== Polar metabolites in culture medium conditioned by mouse small intestinal epithelial (MSIE) cells ==

The medium from immortalized mouse small intestinal epithelial cells was collected, and its fraction below 3 kDa was profiled by untargeted HILIC LC-MS/MS in negative ion mode. The base medium was RPMI 1640 with insulin-transferrin-selenium and 5% fetal bovine serum. The profile therefore mixes medium and serum components with what the cells consumed and released.

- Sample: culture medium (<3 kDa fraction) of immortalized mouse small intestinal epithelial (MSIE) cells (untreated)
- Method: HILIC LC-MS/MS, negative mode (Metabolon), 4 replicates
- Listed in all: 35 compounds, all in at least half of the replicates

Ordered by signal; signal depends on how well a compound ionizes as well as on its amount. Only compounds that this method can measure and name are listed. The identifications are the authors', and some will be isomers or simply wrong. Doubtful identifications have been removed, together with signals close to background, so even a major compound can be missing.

- Lactic acid
- Glucose
- Succinic acid
- 2-Oxoglutaric acid
- myo-Inositol
- Pyruvic acid
- 3-Hydroxyisovaleric acid
- Erythronic acid (tentative)
- Uracil
- 3-Methyl-2-oxobutanoic acid
- Glyceric acid
- Gulonic acid (tentative)
- Mannitol or Sorbitol
- Fructose
- Fumaric acid
- Allantoin
- Glycerophosphoethanolamine
- 3-Hydroxy-3-methylglutaric acid
- Orotic acid
- S-Sulfocysteine
- Methylmalonic acid
- N-Acetylaspartic acid
- Arabonic acid or Xylonic acid
- Ribonic acid
- Gluconic acid
- Mannose
- Threonic acid
- Glutaric acid
- Methylsuccinic acid
- Glucuronic acid
- Glycerophosphoglycerol
- Ethylmalonic acid
- 3-Methylglutaconic acid
- Xanthine
- Phenyllactic acid

Lactic acid, a product of glycolysis that cells export, and glucose, a medium ingredient, dominate the list. Succinate, 2-oxoglutarate, myo-inositol (also a medium ingredient) and pyruvate follow; the organic acids among them are commonly released by cultured cells. Some sugars and sugar alcohols may come from the serum, not the cells.